**PE 42:8**

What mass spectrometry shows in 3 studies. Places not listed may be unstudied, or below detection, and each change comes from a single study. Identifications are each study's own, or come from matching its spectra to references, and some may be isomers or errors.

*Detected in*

• neuroblastoma PDX-derived organoid cells (Homo sapiens) [1 study]
• gastrocnemius muscle (Mus musculus) [1 study]
• liver (Mus musculus) [1 study]